Metabolites in culture exudate of a microcystin-producing Microcystis aeruginosa strain in exponential phase (LC-MS, negative mode)

Microcystis aeruginosa is a freshwater cyanobacterium that dominates many harmful algal blooms, and some strains make the liver toxin microcystin. Cultures of the microcystin-producing strain FACHB-905 were grown in a modified HGZ-145 mineral medium and harvested on day 3, during exponential growth. Cells were removed by centrifugation and filtration, and the cell-free medium, which holds the compounds the cells released, was profiled by hydrophilic interaction LC-MS in negative ion mode.

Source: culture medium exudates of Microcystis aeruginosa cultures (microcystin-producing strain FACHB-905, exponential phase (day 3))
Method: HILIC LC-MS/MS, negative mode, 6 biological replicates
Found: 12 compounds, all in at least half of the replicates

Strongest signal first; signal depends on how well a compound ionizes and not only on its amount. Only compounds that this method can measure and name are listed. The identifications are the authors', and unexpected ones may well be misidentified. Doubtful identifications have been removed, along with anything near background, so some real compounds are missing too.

Palmitic acid
Oleic acid
Phosphate
Pyroglutamic acid
Citric acid
Malic acid
Adenine
Lauric acid
Myristic acid
Hypoxanthine
Sucrose
Uridine

Saturated and monounsaturated free fatty acids, led by palmitic and oleic acid, top the list, followed by phosphate and small organic acids such as citrate, malate and pyroglutamate. Because the material is spent culture medium, phosphate and some organic acids may partly come from the medium itself and not from the cells. Free fatty acids are also common background from plasticware, so their high standing should be read with that in mind.